== Cytidylyl-(3'-5')-guanosine ==

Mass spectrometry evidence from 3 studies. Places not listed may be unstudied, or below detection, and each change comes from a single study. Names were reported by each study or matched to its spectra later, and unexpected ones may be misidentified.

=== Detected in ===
  feces (Homo sapiens); 1 study
  cecal contents (Mus musculus); 1 study
  feces (Mus musculus); 1 study